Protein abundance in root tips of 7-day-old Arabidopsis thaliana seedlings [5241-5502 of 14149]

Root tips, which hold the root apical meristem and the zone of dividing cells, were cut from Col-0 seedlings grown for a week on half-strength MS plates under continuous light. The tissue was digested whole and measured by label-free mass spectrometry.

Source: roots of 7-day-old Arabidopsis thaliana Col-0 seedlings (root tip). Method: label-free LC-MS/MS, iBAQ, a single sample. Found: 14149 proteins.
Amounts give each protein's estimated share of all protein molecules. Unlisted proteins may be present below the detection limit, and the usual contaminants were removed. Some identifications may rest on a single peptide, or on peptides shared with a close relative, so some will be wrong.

| Symbol | Accession | Description | Share (ppm) |
| --- | --- | --- | --- |
| AT4G16100 | AT4G16100 |  | 14 |
| INVE | Q9FK88 | Alkaline/neutral invertase E, chloroplastic | 14 |
| At3g62560 | AT3G62560 | small monomeric GTPase | 14 |
| EML4 | Q08A72 | Protein EMSY-LIKE 4 | 14 |
| ADS2 | Q9SID2 | Delta-9 acyl-lipid desaturase 2 | 14 |
| CAF1-7 | Q9SKZ2 | Probable CCR4-associated factor 1 homolog 7 | 14 |
| At5g61530 | Q3E875 | Uncharacterized Rho GTPase-activating protein At5g61530 | 14 |
| WDL3 | Q84WL6 | Protein WVD2-like 3 | 14 |
| DTX19 | Q9LUH2 | Protein DETOXIFICATION 19 | 14 |
| DHAR3 | Q8LE52 | Glutathione S-transferase DHAR3, chloroplastic | 14 |
| SWAP1 | O49570 | SUPPRESSOR-OF-WHITE-APRICOT/SURP RNA-binding domain containing protein 1 | 14 |
| RHON1 | Q94K75 | Rho-N domain-containing protein 1, chloroplastic | 14 |
| At3g51010 | AT3G51010 | (thale cress) hypothetical protein | 14 |
| At5g07830 | Q9FF10 | Heparanase-like protein 1 | 14 |
| At5g67220 | AT5G67220 | tRNA-dihydrouridine(16/17) synthase [NAD(P)(+)] | 14 |
| At4g22320 | AT4G22320 | Golgin family A protein | 14 |
| SCYL2A | F4I313 | SCY1-like protein 2 A | 14 |
| AP3BA | Q9M2T1 | AP3-complex subunit beta-A | 14 |
| WIT1 | Q8L7E5 | WPP domain-interacting tail-anchored protein 1 | 14 |
| At3g59630 | AT3G59630 | 2-(3-amino-3-carboxypropyl)histidine synthase subunit 2 | 14 |
| NAC052 | Q9SQY0 | NAC domain containing protein 52 | 14 |
| HSFA1D | Q9LQM7 | Heat stress transcription factor A-1d | 14 |
| At4g38150 | Q9SZL5 | Pentatricopeptide repeat-containing protein At4g38150 | 14 |
| DOF5.4 | Q8LDR0 | Dof zinc finger protein DOF5.4 | 14 |
| PNC2 | Q8VZS0 | Peroxisomal adenine nucleotide carrier 2 | 14 |
| P4H3 | Q9LN20 | Probable prolyl 4-hydroxylase 3 | 14 |
| RABA1F | Q9FJH0 | Ras-related protein RABA1f | 14 |
| TAR2 | Q94A02 | Tryptophan aminotransferase-related protein 2 | 14 |
| At3g47000 | AT3G47000 | Glycosyl hydrolase family protein | 14 |
| VQ22 | Q9LIE6 | VQ motif-containing protein 22 | 14 |
| AKT1 | Q38998 | Potassium channel AKT1 | 14 |
| At2g03690 | Q9ZPR0 | Ubiquinone biosynthesis protein COQ4 homolog, mitochondrial | 14 |
| MAP1B | Q9FV52 | Methionine aminopeptidase 1B, chloroplastic | 14 |
| PIP | P93732 | Proline iminopeptidase | 14 |
| PLDBETA1 | P93733 | Phospholipase D beta 1 | 14 |
| At1g12760 | Q9LN71 | E3 ubiquitin-protein ligase At1g12760 | 14 |
| HOS1 | Q84JU6 | E3 ubiquitin-protein ligase HOS1 | 14 |
| CAF1-10 | Q9LEU4 | Probable CCR4-associated factor 1 homolog 10 | 14 |
| CYP82C2 | O49394 | Xanthotoxin 5-hydroxylase CYP82C2 | 14 |
| RALF1 | Q9SRY3 | Protein RALF-like 1 | 14 |
| ATP6-1 | P93298 | ATP synthase subunit a-1 | 14 |
| AHL21 | O82166 | AT-hook motif nuclear-localized protein 21 | 14 |
| At4g33625 | AT4G33625 | At4g33625 | 14 |
| BIG1 | F4JSZ5 | Brefeldin A-inhibited guanine nucleotide-exchange protein 1 | 14 |
| At3g15590 | Q9LRP6 | Pentatricopeptide repeat-containing protein At3g15590, mitochondrial | 14 |
| TPR4 | AT1G04530 |  | 14 |
| MOB1A | Q9FHI1 | MOB kinase activator-like 1A | 14 |
| RPL9 | P25864 | Large ribosomal subunit protein bL9c | 14 |
| CP33 | Q39061 | RNA-binding protein CP33, chloroplastic | 14 |
| FIGL1 | F4JEX5 | ATPase family AAA domain-containing protein FIGL1 | 14 |
| SETH3 | Q9M1T1 | Probable arabinose 5-phosphate isomerase | 14 |
| At5g58005 | AT5G58005 | Cytochrome c oxidase, subunit Vib family protein | 14 |
| At1g42480 | AT1G42480 | TLR4 regulator/MIR-interacting MSAP protein | 14 |
| AUXI1 | Q9SU08 | Auxilin-related protein 1 | 14 |
| At3g08960 | AT3G08960 | ARM repeat superfamily protein | 14 |
| At3g20800 | AT3G20800 | Cell differentiation protein RCD1 homolog | 14 |
| At5g14910 | AT5G14910 | AT5g14910/F2G14_30 | 14 |
| At4g13270 | AT4G13270 | Uncharacterized protein AT4g13270 | 14 |
| At1g04900 | AT1G04900 | Protein arginine methyltransferase NDUFAF7 | 14 |
| At3g51580 | AT3G51580 | (thale cress) hypothetical protein | 14 |
| At3g47630 | AT3G47630 | Phosphatidate cytidylyltransferase, mitochondrial | 14 |
| SYP21 | Q39233 | Syntaxin-21 | 14 |
| At4g36640 | AT4G36640 | (thale cress) hypothetical protein | 14 |
| At3g58470 | AT3G58470 | Protein-lysine N-methyltransferase At3g58470 | 14 |
| At1g12160 | Q9FWW6 | Flavin-containing monooxygenase FMO GS-OX-like 1 | 14 |
| AIP2 | Q8RXD3 | E3 ubiquitin-protein ligase AIP2 | 14 |
| ERG | O82653 | GTP-binding protein ERG | 14 |
| At1g43910 | Q9LP11 | AAA-ATPase At1g43910 | 14 |
| At1g20410 | AT1G20410 | tRNA pseudouridine(55) synthase | 14 |
| At5g03660 | AT5G03660 | Uncharacterized protein | 14 |
| PUB41 | Q0WUF6 | U-box domain-containing protein 41 | 14 |
| NUP107 | Q8L748 | Nuclear pore complex protein NUP107 | 14 |
| PDP3 | Q9FNE4 | PWWP domain-containing protein 3 | 14 |
| AT1G65540 | AT1G65540 |  | 14 |
| At1g62600 | Q94BV5 | Flavin-containing monooxygenase FMO GS-OX-like 4 | 14 |
| APY3 | Q9XI62 | Probable apyrase 3 | 14 |
| At1g72090 | AT1G72090 | Threonylcarbamoyladenosine tRNA methylthiotransferase | 14 |
| PRN1 | Q9LX49 | Pirin-1 | 14 |
| EXLA2 | Q9SVE5 | Expansin-like A2 | 14 |
| At1g06070 | AT1G06070 | BZIP domain-containing protein | 14 |
| At3g06410 | Q9SQU4 | Zinc finger CCCH domain-containing protein 34 | 14 |
| IAA14 | Q38832 | Auxin-responsive protein IAA14 | 14 |
| 4CL4 | Q9LU36 | 4-coumarate--CoA ligase 4 | 14 |
| RAF20 | Q9SAJ2 | RAF-like serine/threonine-protein kinase 20 | 14 |
| At3g01560 | AT3G01560 | Proline-rich receptor-like kinase, putative (DUF1421) | 14 |
| At1g15400 | Q9XI29 | Uncharacterized protein At1g15400 | 14 |
| AT1G24560 | AT1G24560 |  | 14 |
| UGT79B4 | Q9LJA6 | UDP-glycosyltransferase 79B4 | 14 |
| ELC | Q9LHG8 | Protein ELC | 14 |
| PPCS1 | Q8GXR5 | Phosphopantothenate--cysteine ligase 1 | 14 |
| AIG2LC | A2RVS4 | AIG2-like protein C | 14 |
| CYP71B15 | Q9LW27 | Bifunctional dihydrocamalexate synthase/camalexin synthase | 14 |
| RPL10B | Q08770 | Large ribosomal subunit protein uL16y | 14 |
| URT1 | O64642 | UTP:RNA uridylyltransferase 1 | 14 |
| At3g09540 | AT3G09540 | Pectate lyase | 14 |
| EOL1 | F4JF14 | Protein ENHANCER OF LHP1 1 | 14 |
| PELPK2 | Q9LXB7 | Protein PELPK2 | 14 |
| At5g52580 | AT5G52580 | TBC1 domain family member 15 | 14 |
| At4g31210 | AT4G31210 | DNA topoisomerase | 14 |
| SYN4 | Q8W1Y0 | Sister chromatid cohesion 1 protein 4 | 14 |
| At1g78915 | AT1G78915 | At1g78915 | 14 |
| REM19 | Q9XIB5 | B3 domain-containing protein REM19 | 14 |
| SOG1 | Q6NQK2 | SUPPRESSOR OF GAMMA RESPONSE 1 | 14 |
| NUP214 | F4I1T7 | Nuclear pore complex protein NUP214 | 14 |
| B'DELTA | Q9ZQY6 | Serine/threonine protein phosphatase 2A 55 kDa regulatory subunit B' delta isoform | 14 |
| CPK12 | Q42396 | Calcium-dependent protein kinase 12 | 14 |
| GLP9 | Q9LEA7 | Germin-like protein subfamily 1 member 8 | 14 |
| BLI | Q9LIQ9 | Protein BLISTER | 14 |
| HMA5 | Q9SH30 | Probable copper-transporting ATPase HMA5 | 14 |
| MCU2 | Q8VYR0 | Calcium uniporter protein 2, mitochondrial | 14 |
| ARP3 | Q9SAF1 | Actin-related protein 3 | 14 |
| STKL1 | Q8LG05 | Transcription factor STKL1 | 14 |
| At1g48970 | AT1G48970 | Translation initiation factor eIF2B subunit delta | 14 |
| At3g05760 | AT3G05760 | AT3g05760/F10A16_5 | 14 |
| At1g19430 | Q9LN50 | Probable methyltransferase PMT28 | 13 |
| MYOB1 | F4HXQ7 | Myosin-binding protein 1 | 13 |
| At2g46150 | AT2G46150 | Late embryogenesis abundant protein LEA-2 subgroup domain-containing protein | 13 |
| CCR4-4 | A8MS41 | Carbon catabolite repressor protein 4 homolog 4 | 13 |
| BASS2 | Q1EBV7 | Sodium/pyruvate cotransporter BASS2, chloroplastic | 13 |
| PIRL3 | Q8W4Q3 | Plant intracellular Ras-group-related LRR protein 3 | 13 |
| PRXIID | O22711 | Peroxiredoxin-2D | 13 |
| DEGP14 | Q3E6S8 | Putative protease Do-like 14 | 13 |
| At5g22040 | AT5G22040 | At5g22040 | 13 |
| TYRAAT2 | Q9LMR3 | Arogenate dehydrogenase 2, chloroplastic | 13 |
| At1g54530 | AT1G54530 | EF-hand domain-containing protein | 13 |
| At4g09340 | AT4G09340 | Uncharacterized protein AT4g09340 | 13 |
| UGT75B2 | Q9ZVY5 | UDP-glycosyltransferase 75B2 | 13 |
| RH18 | Q9FLB0 | DEAD-box ATP-dependent RNA helicase 18 | 13 |
| At2g34357 | AT2G34357 | ARM repeat superfamily protein | 13 |
| At4g03120 | Q56XE4 | U1 small nuclear ribonucleoprotein C | 13 |
| FUT1 | Q9SWH5 | Galactoside 2-alpha-L-fucosyltransferase | 13 |
| IMP1A | Q6NLT8 | Mitochondrial ATP-independent inner membrane protease subunit 1a | 13 |
| OSB4 | Q9FYJ2 | Protein OSB4, chloroplastic | 13 |
| RGXT2 | Q9ZSJ0 | UDP-D-xylose:L-fucose alpha-1,3-D-xylosyltransferase | 13 |
| At4g04614 | AT4G04614 | At4g04614 | 13 |
| PER55 | Q96509 | Peroxidase 55 | 13 |
| CIP7 | O80386 | COP1-interacting protein 7 | 13 |
| At5g48960 | AT5G48960 | HAD-superfamily hydrolase, subfamily IG, 5'-nucleotidase | 13 |
| At5g01460 | Q9M028 | LIMR family protein At5g01460 | 13 |
| At5g19950 | AT5G19950 | Tudor domain protein (DUF1767) | 13 |
| COX6B-3 | Q9SUD3 | Cytochrome c oxidase subunit 6b-3 | 13 |
| At1g71900 | Q94AH3 | Probable magnesium transporter NIPA4 | 13 |
| At5g09270 | AT5G09270 | (thale cress) hypothetical protein | 13 |
| At1g26170 | AT1G26170 | ARM repeat superfamily protein | 13 |
| SIP2-1 | Q9M1K3 | Probable aquaporin SIP2-1 | 13 |
| XPO1B | F4IZR5 | Protein EXPORTIN 1B | 13 |
| CWINV3 | Q67XZ3 | Beta-fructofuranosidase, insoluble isoenzyme CWINV3 | 13 |
| At5g53180 | Q9FGL9 | Polypyrimidine tract-binding protein homolog 2 | 13 |
| SPHK1 | Q8L7L1 | Sphingosine kinase 1 | 13 |
| THO2 | F4IAT2 | THO complex subunit 2 | 13 |
| At2g44200 | AT2G44200 | At2g44200/F6E13.34 | 13 |
| AT4G16060 | AT4G16060 |  | 13 |
| AT3G09690 | AT3G09690 |  | 13 |
| At3g53390 | AT3G53390 | Transducin/WD40 repeat-like superfamily protein | 13 |
| KIN7D | Q8W5R5 | Kinesin-like protein KIN-7D, mitochondrial | 13 |
| At1g03760 | AT1G03760 | Prefoldin chaperone subunit family protein | 13 |
| ALA7 | Q9LVK9 | Probable phospholipid-transporting ATPase 7 | 13 |
| UBA1B | Q9SHZ5 | UBP1-associated proteins 1B | 13 |
| STIPL1 | Q9SHG6 | Septin and tuftelin-interacting protein 1 homolog 1 | 13 |
| SNX2B | B9DFS6 | Sorting nexin 2B | 13 |
| At5g16950 | AT5G16950 | Uncharacterized protein | 13 |
| RH36 | Q9SA27 | DEAD-box ATP-dependent RNA helicase 36 | 13 |
| SAP11 | Q8VZ42 | Zinc finger AN1 and C2H2 domain-containing stress-associated protein 11 | 13 |
| RH22 | Q944S1 | DEAD-box ATP-dependent RNA helicase 22 | 13 |
| ABCD1 | Q94FB9 | ABC transporter D family member 1 | 13 |
| S40-7 | Q9LKA1 | Protein S40-7 | 13 |
| AT2G32090 | AT2G32090 |  | 13 |
| LCD | Q9M1R1 | L-cysteine desulfhydrase | 13 |
| PTB | Q9MAC5 | Polypyrimidine tract-binding protein homolog 1 | 13 |
| MDN1 | A0A1P8AUY4 | Midasin | 13 |
| ICR2 | Q9ZQC5 | Interactor of constitutive active ROPs 2, chloroplastic | 13 |
| TET3 | Q9M1E7 | Tetraspanin-3 | 13 |
| WIP3 | Q94AV5 | WPP domain-interacting protein 3 | 13 |
| At3g07440 | AT3G07440 | Uncharacterized protein | 13 |
| FAP3 | Q9C8L2 | Fatty-acid-binding protein 3, chloroplastic | 13 |
| ATARLB1 | AT5G52210 |  | 13 |
| MAP65-6 | Q9SIS3 | 65-kDa microtubule-associated protein 6 | 13 |
| At3g15940 | AT3G15940 | Glycosyl transferase family 1 domain-containing protein | 13 |
| At1g24267 | AT1G24267 | BZIP transcription factor, putative (DUF1664) | 13 |
| At2g39190 | AT2G39190 | ABC1 atypical kinase-like domain-containing protein | 13 |
| At1g21090 | AT1G21090 | (thale cress) hypothetical protein | 13 |
| TIG | Q8S9L5 | Trigger factor-like protein TIG, Chloroplastic | 13 |
| At3g16190 | Q93Z51 | Probable inactive nicotinamidase At3g16190 | 13 |
| RS40 | P92965 | Serine/arginine-rich splicing factor RS40 | 13 |
| TTM2 | Q9C664 | Inorganic pyrophosphatase TTM2 | 13 |
| At1g09800 | AT1G09800 | tRNA pseudouridine synthase | 13 |
| TK1B | F4KBF5 | Thymidine kinase b | 13 |
| At5g51840 | AT5G51840 | RAB6-interacting golgin | 13 |
| ALKBH1A | Q9SA98 | DNA N(6)-methyladenine demethylase ALKBH1A | 13 |
| At5g27395 | AT5G27395 | Large ribosomal subunit protein mL45 | 13 |
| At5g53900 | AT5G53900 | Transcription factor MYC/MYB N-terminal domain-containing protein | 13 |
| At5g17190 | AT5G17190 | Endoplasmic reticulum transmembrane protein | 13 |
| CHLD | Q9SJE1 | Magnesium-chelatase subunit ChlD, chloroplastic | 13 |
| ABCF5 | Q9LV93 | ABC transporter F family member 5 | 13 |
| At1g72500 | AT1G72500 | Inter alpha-trypsin inhibitor, heavy chain-like protein | 13 |
| MLS | Q9LZC3 | Malate synthase | 13 |
| TRZ3 | Q8VYS2 | tRNase Z TRZ3, mitochondrial | 13 |
| BHLH3 | O23487 | Transcription factor bHLH3 | 13 |
| IREH1 | F4J6F6 | Probable serine/threonine protein kinase IREH1 | 13 |
| TMN6 | Q9C720 | Transmembrane 9 superfamily member 6 | 13 |
| MSRA1 | Q9FKF7 | Peptide methionine sulfoxide reductase A1 | 13 |
| AT2G46890 | AT2G46890 | Oxidoreductase | 13 |
| At3g25120 | AT3G25120 | At2g45250 | 13 |
| At3g12640 | AT3G12640 | RNA binding (RRM/RBD/RNP motifs) family protein | 13 |
| SYD | F4IHS2 | Chromatin structure-remodeling complex protein SYD | 13 |
| At3g05520 | O82631 | F-actin-capping protein subunit alpha | 13 |
| OEP21B | Q9FPG2 | Outer envelope pore protein 21B, chloroplastic | 13 |
| SYNO | O48593 | Asparagine--tRNA ligase, chloroplastic/mitochondrial | 13 |
| At4g39840 | AT4G39840 | Cell wall integrity/stress response component-like protein | 13 |
| At1g66080 | AT1G66080 | Uncharacterized protein | 13 |
| DJA6 | Q9SJZ7 | Chaperone protein dnaJ A6, chloroplastic | 13 |
| DSPTP1B | Q9M8K7 | Dual specificity protein phosphatase 1B | 13 |
| At1g76200 | Q8LDK3 | NADH dehydrogenase [ubiquinone] 1 beta subcomplex subunit 2 | 13 |
| GGPPS9 | Q9LUE1 | Geranylgeranyl pyrophosphate synthase 9, chloroplastic | 13 |
| At5g58190 | AT5G58190 | YTH domain-containing family protein | 13 |
| At3g55600 | AT3G55600 | At3g55600 | 13 |
| At4g38690 | AT4G38690 | (thale cress) hypothetical protein | 13 |
| QCT | Q84WV9 | Glutaminyl-peptide cyclotransferase | 13 |
| EREL1 | F4JTJ2 | PX domain-containing protein EREL1 | 13 |
| At3g07030 | AT3G07030 | Alba DNA/RNA-binding protein | 13 |
| At1g19960 | AT1G19960 | T20H2.25 protein | 13 |
| At1g74640 | AT1G74640 | Alpha/beta-Hydrolases superfamily protein | 13 |
| B'THETA | Q8LF36 | Serine/threonine protein phosphatase 2A 57 kDa regulatory subunit B' theta isoform | 13 |
| At1g58110 | AT1G58110 | Basic-leucine zipper (BZIP) transcription factor family protein | 13 |
| ASIL1 | Q9SYG2 | Trihelix transcription factor ASIL1 | 13 |
| SAT32 | AT1G27760 |  | 13 |
| RECA | Q39199 | DNA repair protein recA homolog 1, chloroplastic | 13 |
| At5g22120 | AT5G22120 | Uncharacterized protein At5g22120 | 13 |
| MSSP2 | Q8LPQ8 | Monosaccharide-sensing protein 2 | 13 |
| ECI3 | O23300 | Enoyl-CoA delta isomerase 3 | 13 |
| KPHMT1 | O82357 | 3-methyl-2-oxobutanoate hydroxymethyltransferase 1, mitochondrial | 13 |
| PETs | Q9SZD6 | Polyprotein of EF-Ts, chloroplastic | 13 |
| RGLG1 | Q9SS90 | E3 ubiquitin-protein ligase RGLG1 | 13 |
| HPTG1 | Q94F27 | Hydroxyproline O-galactosyltransferase HPGT1 | 13 |
| APC7 | Q8VY89 | Anaphase-promoting complex subunit 7 | 13 |
| BHLH128 | Q8H102 | Transcription factor bHLH128 | 13 |
| SK2 | Q8GY88 | Shikimate kinase 2, chloroplastic | 13 |
| At4g13710 | Q944R1 | Probable pectate lyase 15 | 13 |
| At3g03940 | AT3G03940 | Putative casein kinase | 13 |
| At2g40980 | AT2G40980 | At2g40980 | 13 |
| EDD1 | Q8L785 | Glycine--tRNA ligase, chloroplastic/mitochondrial 2 | 13 |
| AT5G46870 | AT5G46870 |  | 13 |
| COI1 | O04197 | Coronatine-insensitive protein 1 | 13 |
| At4g27740 | Q2V3E2 | Protein yippee-like At4g27740 | 13 |
| ATP1 | Q9LU63 | Probable pterin-4-alpha-carbinolamine dehydratase, chloroplastic | 13 |
| At5g38900 | AT5G38900 | DSBA-like thioredoxin domain-containing protein | 13 |
| At3g02910 | Q9M8T3 | Putative gamma-glutamylcyclotransferase At3g02910 | 13 |
| AT5G50650 | AT5G50650 |  | 13 |
| TON2 | Q9FEE2 | Probable serine/threonine-protein phosphatase 2A regulatory subunit B'' subunit TON2 | 13 |
| At4g03610 | AT4G03610 | Metallo-hydrolase/oxidoreductase superfamily protein | 13 |
| RALF23 | Q9LUS7 | Rapid alkalinization factor 23 | 13 |
| STY8 | O22558 | Serine/threonine-protein kinase STY8 | 13 |
| 4CLL2 | Q84P25 | 4-coumarate--CoA ligase-like 2 | 13 |
| SOT5 | Q9M1V2 | Cytosolic sulfotransferase 5 | 13 |
| At1g03280 | AT1G03280 | TFIIE-alpha 1 | 13 |
| CLPB4 | Q8VYJ7 | Chaperone protein ClpB4, mitochondrial | 13 |
| At5g51180 | AT5G51180 | DUF676 domain-containing protein | 13 |
| PI4KA1 | Q9SXA1 | Phosphatidylinositol 4-kinase alpha 1 | 13 |
| At1g53880 | AT1G53880 | Translation initiation factor eIF2B subunit alpha | 13 |
| AMSH3 | Q5PNU3 | AMSH-like ubiquitin thioesterase 3 | 13 |
| OSCA1.2 | Q5XEZ5 | Hyperosmolality-gated Ca2+ permeable channel 1.2 | 13 |
| NAKR1 | Q8LDS4 | Protein SODIUM POTASSIUM ROOT DEFECTIVE 1 | 13 |